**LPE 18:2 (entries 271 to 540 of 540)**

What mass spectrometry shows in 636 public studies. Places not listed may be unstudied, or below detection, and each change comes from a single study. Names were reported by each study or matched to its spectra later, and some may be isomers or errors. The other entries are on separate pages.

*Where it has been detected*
* RAW264.7 cells (Mus musculus) — 1 study
* hepatocellular carcinoma (Mus musculus) — 1 study
* jejunum (Mus musculus) — 1 study
* medial prefrontal cortex (Mus musculus) — 1 study
* skin wound (Mus musculus) — 1 study
* feces (Mus musculus with Limosilactobacillus fermentum) — 1 study
* 4T1 tumor (Mus musculus) — 1 study
* skin (Mus musculus) — 1 study
* inguinal white adipose tissue (Mus musculus) — 1 study
* tear fluid (Mus musculus) — 1 study
* KPC cells (Mus musculus) — 1 study
* feces (Mus musculus with Saccharomyces boulardii) — 1 study
* intestine (Mus musculus) — 1 study
* milk (Mus musculus) — 1 study
* liver tumor (Mus musculus) — 1 study
* colorectal tumor (Mus musculus) — 1 study
* colon contents (Mus musculus with Toxoplasma gondii) — 1 study
* subcutaneous adipose tissue (Mus musculus) — 1 study
* renal proximal tubule cells (Mus musculus) — 1 study
* colonic contents (Mus musculus) — 1 study
* gut contents (Mus musculus) — 1 study
* intestinal contents (Mus musculus with Escherichia coli) — 1 study
* stomach (Mus musculus) — 1 study
* inner ear (Mus musculus) — 1 study
* NIH-3T3 cells (Mus musculus) — 1 study
* epididymal white adipose tissue (Mus musculus) — 1 study
* visceral white adipose tissue (Mus musculus) — 1 study
* brown adipose tissue (Mus musculus) — 1 study
* bone marrow-derived megakaryocytes (Mus musculus) — 1 study
* megakaryocytes (Mus musculus) — 1 study
* macrophages (Mus musculus) — 1 study
* colon contents (Mus musculus with Trichinella spiralis) — 1 study
* articular cartilage (Mus musculus) — 1 study
* alveolar macrophages (Mus musculus) — 1 study
* bone marrow monocytes (Mus musculus) — 1 study
* leaf (Nicotiana benthamiana) — 1 study
* leaf (Nicotiana tabacum with Bacillus velezensis) — 1 study
* root (Nicotiana tabacum) — 1 study
* leaf (Nicotiana tabacum) — 1 study
* longissimus dorsi muscle (Oryctolagus cuniculus) — 1 study
* abdominal aorta (Oryctolagus cuniculus) — 1 study
* seed (Oryza sativa) — 1 study
* seedling (Oryza sativa) — 1 study
* leaf (Osmanthus fragrans) — 1 study
* blood plasma (Ovis aries) — 1 study
* rumen fluid (Ovis aries) — 1 study
* colonic contents (Ovis aries) — 1 study
* skeletal muscle satellite cells (Ovis aries) — 1 study
* rumen contents (Ovis aries) — 1 study
* milk (Ovis aries) — 1 study
* root (Paeonia lactiflora) — 1 study
* left ventricle (Papio anubis) — 1 study
* rhizome (Paris fargesii) — 1 study
* rhizome (Paris forrestii) — 1 study
* rhizome (Paris polyphylla) — 1 study
* rhizome (Paris polyphylla var. yunnanensis) — 1 study
* mycelium (Penicillium italicum) — 1 study
* flower (Piper sarmentosum) — 1 study
* fruit (Piper sarmentosum) — 1 study
* root (Piper sarmentosum) — 1 study
* stem (Piper sarmentosum) — 1 study
* fine root (Plantago lanceolata) — 1 study
* leaf (Plantago media) — 1 study
* fine root (Plantago media) — 1 study
* fruiting body (Pleurotus geesteranus) — 1 study
* leaf (Populus deltoides) — 1 study
* phloem (Populus deltoides) — 1 study
* phloem (Populus tremula) — 1 study
* cambium (Populus tremula) — 1 study
* expanding xylem (Populus tremula) — 1 study
* mature xylem (Populus tremula) — 1 study
* leaf (Prunella vulgaris) — 1 study
* fine root (Prunella vulgaris) — 1 study
* root (Prunus mume with Prunus persica) — 1 study
* root (Prunus mume) — 1 study
* leaf (Ranunculus acris) — 1 study
* fine root (Ranunculus acris) — 1 study
* lung (Rattus norvegicus) — 1 study
* kidney (Rattus norvegicus) — 1 study
* myocardium (Rattus norvegicus) — 1 study
* intestinal contents (Rattus norvegicus) — 1 study
* INS-1 cells (Rattus norvegicus) — 1 study
* CTX TNA2 cells (Rattus norvegicus) — 1 study
* feces (Rhinolophus ferrumequinum) — 1 study
* bark (Salix integra) — 1 study
* bark (Salix miyabeana) — 1 study
* flower (Salix songarica) — 1 study
* leaf (Salix songarica) — 1 study
* bark (Salix × jiangsuensis) — 1 study
* shoot (Secale cereale) — 1 study
* intestine (Seriola dumerili) — 1 study
* midgut (Sesamia inferens) — 1 study
* liver (Silurus meridionalis) — 1 study
* intestinal contents (Siniperca chuatsi) — 1 study
* fruit (Solanum lycopersicum) — 1 study
* leaf (Solanum lycopersicum) — 1 study
* shoot (Solanum tuberosum) — 1 study
* leaf (Solanum tuberosum with Phytophthora infestans) — 1 study
* seed (Sorghum bicolor) — 1 study
* root (Sorghum bicolor) — 1 study
* oocytes (Sus scrofa) — 1 study
* cecal content (Sus scrofa) — 1 study
* cervix (Sus scrofa) — 1 study
* colon contents (Sus scrofa) — 1 study
* backfat (Sus scrofa) — 1 study
* longissimus dorsi muscle (Sus scrofa) — 1 study
* heart (Sus scrofa) — 1 study
* milk (Sus scrofa) — 1 study
* liver (Sus scrofa) — 1 study
* ileum (Sus scrofa) — 1 study
* leaf (Taraxacum officinale) — 1 study
* fine root (Taraxacum officinale) — 1 study
* pupa (Telenomus remus) — 1 study
* larva (Tenebrio molitor) — 1 study
* larva (Thitarodes xiaojinensis) — 1 study
* larva (Thitarodes xiaojinensis with Ophiocordyceps sinensis) — 1 study
* feces (Trachemys scripta elegans) — 1 study
* leaf (Trisetum flavescens) — 1 study
* fine root (Trisetum flavescens) — 1 study
* anther (Triticum aestivum with Fusarium graminearum) — 1 study
* blubber (Tursiops truncatus) — 1 study
* leaf (Vicia cracca) — 1 study
* fine root (Vicia cracca) — 1 study
* flower (Vitex negundo) — 1 study
* stem (Vitex negundo) — 1 study
* leaf (Vitex negundo) — 1 study
* cane (Vitis vinifera) — 1 study
* berry (Vitis vinifera) — 1 study
* soil (microbial community) — 1 study
* fermented mung bean sour liquid (microbial community with Vigna radiata) — 1 study
* pasture forage (microbial community) — 1 study
* facial skin (microbial community with Mus musculus) — 1 study
* rhizosphere soil (microbial community with Zea mays) — 1 study
* rhizosphere soil (microbial community with Carthamus tinctorius) — 1 study
* compost (microbial community with Agaricus bisporus) — 1 study
* rhizosphere (microbial community with Nicotiana tabacum) — 1 study
* fermented soybean (microbial community with Glycine max) — 1 study
* fermented vegetable (microbial community with Brassica napus with Allium chrysanthum) — 1 study
* stinky tofu brine (microbial community with Glycine max) — 1 study
* lake water (microbial community) — 1 study
* hindgut (microbial community with Bombus terrestris) — 1 study

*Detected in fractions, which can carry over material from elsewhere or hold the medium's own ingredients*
* root apoplastic fluid, culture medium (Brassica rapa with Pseudomonas sp.) — 1 study
* root exudates (Brassica rapa) — 1 study
* flight muscle, mitochondria (Drosophila melanogaster) — 1 study
* fruit, extracellular vesicles (Hippophae rhamnoides) — 1 study
* PANC-1 cells, culture medium (Homo sapiens) — 1 study
* urine, extracellular vesicles (Homo sapiens) — 1 study
* gastric cancer organoids, culture medium (Homo sapiens) — 1 study
* brain, synaptic junctions (Mus musculus) — 1 study
* root, root exudates (Musa acuminata) — 1 study
* root exudate (Oryza sativa) — 1 study

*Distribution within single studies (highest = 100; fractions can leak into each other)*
* Populus tremula: expanding xylem 100, cambium 97, phloem 35, mature xylem 17
* Camellia lanceoleosa: root 100, stem 57, seed kernel 40, seed coat 30, down to leaf 3

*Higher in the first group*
* blood plasma of mice; high-fat diet vs low-fat diet: 1.9-fold (n=7)
* citrate blood plasma from adults; critical vs non-critical COVID-19: 3.7-fold (n=18)
* blood plasma of adult humans; traumatic ONFH stage III/IV vs healthy controls: 2.5-fold (n=32)
* blood serum of mice; ketogenic diet vs control purified diet, at baseline (0 h): 3-fold (n=5)
* blood serum of mice; ketogenic diet vs chow, at baseline (0 h): 2.5-fold (n=5)
* serum of C57BL/6 mice; cholecystectomy vs sham operation, 6 weeks after surgery: 1.7-fold (n=6)
* blood serum of Sprague Dawley rats; doxorubicin-induced heart failure vs healthy control: 1.8-fold (n=8)
* blood serum of Holstein dairy cattle; heifers vs growing heifers, both under normal conditions: 1.8-fold (n=6)
* blood serum of Holstein dairy cattle; lactating cows vs heifers, both under normal conditions: 3.3-fold (n=6)
* brain (without cerebellum and brainstem) of adult male C57BL/6J mice; chronic alcohol feeding (8 weeks) vs pair-fed ethanol-free diet: 2.2-fold (n=6)
* bulbils of field-grown Tiegun yam (Dioscorea polystachya); expansion stage (115 days) vs initiation stage (70 days): 2-fold (n=6)
* cecal contents of mice; cerulein-induced acute pancreatitis vs untreated, intestinal Muc2 knockout: 1.6-fold (n=6)
* cells of the halotolerant microalga Chlorella sp. AMC-2 grown in synthetic aquaculture wastewater with 100 µg/L norfloxacin; 15 ppt vs 1 ppt salinity, both with 100 µg/L norfloxacin: 2.3-fold (n=3)
* duodenal contents of male C57BL/6 mice; 30% alcohol (8 weeks) vs no alcohol: 2.2-fold (n=6)
* embryos of developing Juglans mandshurica fruit; 50 vs 30 days after pollination: 2.2-fold (n=3)
* feces of female C57BL/6J mice; oral live C. muridarum vs SPG control, day 7: 2.8-fold (n=6)
* feces of female C57BL/6J mice; live vs heat-inactivated oral C. muridarum, day 7: 2.4-fold (n=6)
* colonic feces of Sprague-Dawley rats; podophyllotoxin vs control: 6.2-fold (n=7)
* feces of mice; antibiotic treatment vs none, both PRV-infected (2 dpi): 6.4-fold (n=4)
* mung bean sour liquid, a traditionally fermented food; 12 h vs 1 h of fermentation: 2.5-fold (n=6)
* mung bean sour liquid, a traditionally fermented food; 24 h vs 1 h of fermentation: 1.9-fold (n=6)
* black soybeans during Sojae Semen Praeparatum fermentation; day 5 pre-fermentation vs day 0 steamed beans: 7.5-fold (n=3)
* groats of field-grown oat (Avena sativa) cultivars Balado, Gerald, Mascani and Tardis; 250 vs 0 kg N/ha applied nitrogen, ADAS Rosemaund 2014: 2.5-fold (n=8)
* groats of field-grown oat (Avena sativa) cultivars Balado, Gerald, Mascani and Tardis; 200 vs 0 kg N/ha applied nitrogen, Lydbury North 2014: 2.9-fold (n=12)
* groats of field-grown oat (Avena sativa) cultivars Balado, Gerald, Mascani and Tardis; 280 vs 0 kg N/ha applied nitrogen, ADAS Rosemaund 2015: 2.3-fold (n=11)
* haemolymph of adult Bombus terrestris worker bees; Lactobacillus apis supplementation (9 days) vs unsupplemented: 2.8-fold (n=6)
* hippocampus of male C57BL/6J mice; chronic unpredictable mild stress (4 weeks) vs unstressed control: 2.4-fold (n=6)
* leaves of Populus deltoides 'Shalinyang' poplar trees; Asian longhorned beetle adult feeding (48 h) vs no beetles: 5.4-fold (n=3)
* leaves of potato (Solanum tuberosum) plantlets; P. infestans 96 hpi vs before inoculation, susceptible cultivar Favorita: 1.7-fold (n=6)
* leaves of 5-week-old Arabidopsis thaliana plants (Col-0 background); P. syringae DC3000 vs mock (72 h), med16 mutant: 5.7-fold (n=4)
* leaves of 5-week-old Arabidopsis thaliana plants (Col-0 background); P. syringae DC3000 vs mock (24 h), med18 mutant: 1.5-fold (n=4)
* leaves of 5-week-old Arabidopsis thaliana plants (Col-0 background); P. syringae DC3000 vs mock (72 h), med18 mutant: 2.5-fold (n=4)
* leaves of 5-week-old Arabidopsis thaliana plants (Col-0 background); P. syringae DC3000 vs mock (24 h), med25 mutant: 1.8-fold (n=4); this study has 5 more such comparisons
* leaves of Kandelia obovata seedlings; freezing at -4 °C vs 8 °C, Zhejiang cultivar: 5.4-fold (n=6)
* leaves of Kandelia obovata seedlings; recovery at 4 °C vs freezing at -4 °C, Zhejiang cultivar: 3.3-fold (n=6)
* leaves of Kandelia obovata seedlings; northern Zhejiang vs southern Fujian cultivar, both frozen at -4 °C: 2.9-fold (n=6)
* lenses of wild-type C57BL/6J mice; postnatal day 3 vs embryonic day 18: 2.6-fold (n=4)
* liver of young male C57BL/6J mice; modified 30% cellulose fiber diet vs regular diet: 1.5-fold (n=5)
* liver of mice; high-fat diet vs control diet (17 weeks), Klb floxed mice: 1.8-fold (n=6)
* megakaryocytes from bone marrow of C57BL/6J mice; FSG67 vs DMSO vehicle, both 7 days with thrombopoietin: 14-fold (n=3)
* megakaryocytes from bone marrow of C57BL/6J mice; Triacsin C vs DMSO vehicle, both 7 days with thrombopoietin: 18-fold (n=3)
* adipocytes differentiated in culture from Ovis aries preadipocytes; ACSL1 shRNA knockdown vs control shRNA: 1.7-fold (n=6)
* whole bodies of the parasitoid wasp Lysiphlebia japonica dissected from cotton-melon aphids; pupae vs 3-day-old larvae: 3.6-fold (n=6)
* rhizosphere soil of flowering safflower (Carthamus tinctorius) in field plots in Yunnan; tobacco–safflower rotation at Longpan vs soybean–safflower rotation at Chenghai: 2.4-fold (n=6)
* rhizosphere soil of flowering safflower (Carthamus tinctorius) in field plots in Yunnan; apple orchard intercropping at Lijiang vs soybean–safflower rotation at Chenghai: 5.1-fold (n=6)
* root graft interface of Prunus mume 'Longyan' grafted plants; Prunus mume rootstock vs Prunus persica rootstock: 2.2-fold (n=6)
* roots of 14-day-old Arabidopsis thaliana seedlings grown in vitro; tunicamycin (100 ng/ml) vs DMSO, ire1a ire1b double mutant: 2.8-fold (n=6)
* roots of 14-day-old Arabidopsis thaliana seedlings grown in vitro; tunicamycin (100 ng/ml) vs DMSO, IRE1A-complemented double mutant: 2.8-fold (n=6)
* roots of 14-day-old Arabidopsis thaliana seedlings grown in vitro; tunicamycin (100 ng/ml) vs DMSO, wild type: 2-fold (n=6)
* roots of Glycine max plants at 85 days; high-protein low-oil substitution line vs Suinong14: 4-fold (n=6)
* roots of alfalfa (Medicago sativa) seedlings; 1 d rewatering after drought vs drought, cultivar Ganon 3: 1.6-fold (n=6)
* roots of alfalfa (Medicago sativa) seedlings; 1 d rewatering after drought vs drought, cultivar WL168: 2.3-fold (n=6)
* roots of alfalfa (Medicago sativa) seedlings; 5 d rewatering after drought vs drought, cultivar WL168: 3.1-fold (n=6)
* roots of alfalfa (Medicago sativa) seedlings; 5 d rewatering after drought vs drought, cultivar Ganon 3: 3.2-fold (n=6)
* root exudates of hydroponically grown Oryza sativa Zhonghua 11 plants; PpPEPC1b overexpression vs wild type, both under low phosphate: 2.6-fold (n=3)
* rumen fluid of male Hu lambs; L. salivarius KS1018 1.5 × 10^9 CFU/day (56 days) vs no probiotic: 1.8-fold (n=7)
* developing seeds (R6 stage) of field-grown Glycine max; high-oil cultivar Liaodou 90 vs high-protein cultivar Liaodou 84: 2.8-fold (n=6)
* tubers of 'Tiegun' yam (Dioscorea polystachya); 120 vs 90 days after planting: 2.1-fold (n=6)
* tubers of 'Tiegun' yam (Dioscorea polystachya); 150 vs 90 days after planting: 3.1-fold (n=6)
* tubers of 'Tiegun' yam (Dioscorea polystachya); 180 vs 90 days after planting: 10-fold (n=6)

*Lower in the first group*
* cisplatin-resistant human A2780/DDP ovarian cancer cells; cisplatin (10 µM, 24 h) vs control: 2-fold (n=3)
* anthers of Triticum aestivum plants at flowering; Fusarium graminearum co-culture 24 h vs 0 h: 9.4-fold (n=3)
* EDTA blood plasma of adults; transplant recipients at acute GvHD onset vs healthy sibling donors: 1.5-fold (n=12)
* blood plasma of hospitalized adult patients; community-acquired pneumonia vs non-pneumonia controls: 2.7-fold (n=97)
* blood serum of BALB/c mice; co-housed with pet store mice (4 weeks) vs specific pathogen-free, BALB/c: 1.7-fold (n=6)
* human blood serum; traumatic intracerebral hemorrhage vs controls: 2-fold (n=10)
* blood serum of LPS-treated mice; high-fat diet vs normal diet, both with LPS: 1.5-fold (n=6)
* blood serum of Sprague Dawley rats; high-dose shengxian decoction vs untreated, both with doxorubicin-induced heart failure: 1.6-fold (n=8)
* serum of male Sprague-Dawley rats; high humidity (14 days) vs standard humidity: 1.5-fold (n=6)
* serum of male Sprague-Dawley rats; high humidity (28 days) vs standard humidity: 1.5-fold (n=6)
* megakaryocytes differentiated in culture with thrombopoietin from bone marrow cells of C57BL/6J mice; day 7 vs day 1 of megakaryocyte differentiation: 3.2-fold (n=3)
* mouse C2C12 cells; brown adipocyte-like differentiation (96 h) vs undifferentiated, wild type: 1.5-fold (n=3)
* human Calu-3 lung adenocarcinoma cells; influenza A virus infection (MOI 1, 12 h) vs mock: 1.6-fold (n=4)
* brain heart infusion broth culture medium of Fusobacterium mortiferum ATCC 25557; broth after Fusobacterium mortiferum growth vs uninoculated broth: 8.1-fold (n=4)
* embryos of developing Juglans mandshurica fruit; 90 vs 30 days after pollination: 2.1-fold (n=3)
* stool of human infants vs stool of postpartum mothers; infants vs their mothers, 3 months postpartum: 7.3-fold (n=41)
* feces of male C57BL/6N mice; 1% mucin in drinking water (1 month) vs normal water: 1.5-fold (n=5)
* feces of mice; fecal microbiota transplantation vs none after antibiotics, both PRV-infected (2 dpi): 2.6-fold (n=4)
* feces of Gansu red deer (Cervus elaphus kansuensis); wild vs captive red deer: 5.1-fold (n=6)
* Huang Suan fermented vegetable made from young rapeseed pods and Allium chrysanthum; fermentation day 5 vs day 0: 5.8-fold (n=3)
* Huang Suan fermented vegetable made from young rapeseed pods and Allium chrysanthum; fermentation day 10 vs day 0: 3.3-fold (n=3)
* Huang Suan fermented vegetable made from young rapeseed pods and Allium chrysanthum; fermentation day 15 vs day 0: 3.2-fold (n=3)
* Huang Suan fermented vegetable made from young rapeseed pods and Allium chrysanthum; fermentation day 20 vs day 0: 8-fold (n=3)
* fruit of cultivated strawberry (Fragaria x ananassa 'Benihoppe'); white vs full red stage, FaCMT3 mutant fruit: 1.5-fold (n=6)
* heart tissue of mice; two-hit HFpEF (high-fat diet + L-NAME) vs control: 1.9-fold (n=3)
* left ventricular myocardium of male C57BL/6J mice; myocardial ischemia-reperfusion (infarct border zone) vs sham: 1.7-fold (n=8)
* hippocampus of male C57BL/6J mice; Semen Cuscutae flavonoids 120 mg/kg daily vs saline, both under chronic unpredictable mild stress: 1.8-fold (n=6)
* kidneys of 8-month-old female C57BL/6J mice; high-fat diet vs normal control chow: 1.8-fold (n=3)
* phytoplankton from Lake Taihu surface water collected with a 20 µm net; noon (12:00) vs night (2:00) sampling: 2.9-fold (n=4)
* rosette leaves of four-week-old Arabidopsis thaliana plants; P. syringae infection 12 h vs 0 h, Col-0: 2.9-fold (n=6)
* leaves of Salix songarica; Wusu vs Shihezi origin: 4.6-fold (n=3)
* Epimedium brevicornu leaf material for solid-state fermentation; after vs before solid-state fermentation with Aspergillus cristatus: 5.4-fold (n=3)
* liver of male C57BL/6J mice; Malus hupehensis leaf extract (1.68 g/kg, 10 days) vs saline, both with carbon tetrachloride-induced liver injury: 1.7-fold (n=7)
* liver of mice; methionine-choline deficient diet vs control diet: 3.4-fold (n=6)
* liver of adult male C57BL/6J mice; high-fat diet vs standard diet, wild type: 2.4-fold (n=5)
* liver grafts of male Lewis rats used in orthotopic liver transplantation; 7 days after transplantation vs before transplantation, control-diet grafts: 1.9-fold (n=6)
* liver of adult male wild toad-headed lizards (Phrynocephalus vlangalii); high altitude (4250 m) vs low altitude (2960 m) population: 1.6-fold (n=10)
* megakaryocytes from bone marrow of C57BL/6J mice; day 7 thrombopoietin culture vs freshly isolated day 0: 9.9-fold (n=3)
* roots of Nicotiana tabacum plants grown in rhizoboxes; chemical plus bio-organic fertilizer vs chemical fertilizer alone: 2.1-fold (n=3)
* roots of alfalfa (Medicago sativa) seedlings; 7 d drought vs well watered, cultivar WL168: 2.2-fold (n=6)
* roots of alfalfa (Medicago sativa) seedlings; 7 d drought vs well watered, cultivar Ganon 3: 1.9-fold (n=6)
* developing grains of Sorghum bicolor 32 days after flowering; glutinous cultivar GJH1 vs non-glutinous cultivar BTx623: 2.5-fold (n=3)
* Changsha stinky tofu fermentation brine; 15 days vs 0 days of fermentation: 12-fold (n=6)
* Changsha stinky tofu fermentation brine; 30 days vs 0 days of fermentation: 4.2-fold (n=6)
* Changsha stinky tofu fermentation brine; 45 days vs 0 days of fermentation: 10-fold (n=6)
* Changsha stinky tofu fermentation brine; 60 days vs 0 days of fermentation: 8.8-fold (n=6)
* visceral white adipose tissue of adult male C57BL/6J mice; high-fat diet vs standard diet, wild type: 1.8-fold (n=5)
* wings of Bombyx mori pupae at stage P3; ApoD2 knockout vs wild type: 2.6-fold (n=4)

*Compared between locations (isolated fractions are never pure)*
* Mus musculus; colonic vs duodenal contents, control mice: 28-fold lower (n=6)
* Vitex negundo; flower vs leaf: 2.1-fold higher (n=3)
* Camellia lanceoleosa; flower vs leaf: 7.3-fold higher (n=3)
* Geranium pratense; leaf vs fine root: 3.2-fold higher (n=19)
* Lathyrus pratensis; leaf vs fine root: 2.9-fold lower (n=27)
* Plantago lanceolata; leaf vs fine root: 3-fold lower (n=34)
* Populus tremula; phloem vs cambium: 2.4-fold lower (n=5)
* Camellia lanceoleosa; root vs leaf: 27-fold higher (n=3)
* Camellia lanceoleosa; stem vs leaf: 15-fold higher (n=3)